# PC 36:0

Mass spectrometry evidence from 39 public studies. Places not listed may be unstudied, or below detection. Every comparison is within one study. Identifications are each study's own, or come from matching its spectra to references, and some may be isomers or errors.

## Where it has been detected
* blood serum (Homo sapiens) — 4 studies
* blood plasma (Homo sapiens) — 4 studies
* blood plasma (Macaca mulatta with Plasmodium knowlesi) — 2 studies
* heart (Mus musculus) — 2 studies
* colon contents (Mus musculus) — 2 studies
* liver (Mus musculus) — 2 studies
* wing (Bombyx mori) — 1 study
* young adult (Caenorhabditis elegans) — 1 study
* adult (Caenorhabditis elegans) — 1 study
* colorectal tumor (Homo sapiens) — 1 study
* neuroblastoma PDX-derived organoid cells (Homo sapiens) — 1 study
* urine (Homo sapiens) — 1 study
* breast milk (Homo sapiens) — 1 study
* colorectal cancer organoids (Homo sapiens) — 1 study
* HEK293 cells (Homo sapiens) — 1 study
* THP-1 macrophages (Homo sapiens) — 1 study
* esophageal squamous cell carcinoma cells (Homo sapiens) — 1 study
* OVCAR-8 cells (Homo sapiens) — 1 study
* corpus callosum (Homo sapiens) — 1 study
* blood plasma (Macaca fascicularis with Plasmodium knowlesi) — 1 study
* bone marrow plasma (Macaca fascicularis with Plasmodium knowlesi) — 1 study
* bone marrow plasma (Macaca mulatta with Plasmodium knowlesi) — 1 study
* gastrocnemius muscle (Mus musculus) — 1 study
* tear fluid (Mus musculus) — 1 study
* colon contents (Mus musculus with Toxoplasma gondii) — 1 study
* CD8-positive T cells (Mus musculus) — 1 study
* brown adipose tissue (Mus musculus) — 1 study
* kidney (Mus musculus) — 1 study
* blood plasma (Mus musculus) — 1 study
* colon contents (Mus musculus with Trichinella spiralis) — 1 study
* blood plasma (Rattus norvegicus) — 1 study

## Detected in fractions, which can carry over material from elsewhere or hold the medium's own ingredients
* retina, photoreceptor outer segments (Danio rerio) — 1 study
* bone marrow, blood plasma (Macaca mulatta with Plasmodium knowlesi) — 1 study

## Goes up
* splenic CD8+ T cells from 8-week-old C57BL/6J mice, cultured in vitro; 24 h activation vs naive (0 h): 1.6× (n=3)
* upper jaw bone around the first molar extraction site of 10-week-old mice; lymphatic endothelial cell ablation (Lyve1-DTA) vs Lyve1-tdTomato control, both after tooth extraction: quantified only in lymphatic ablation (n=6)

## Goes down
* serum of hospitalized COVID-19 patients; moderate vs mild COVID-19: 1.9× (n=16)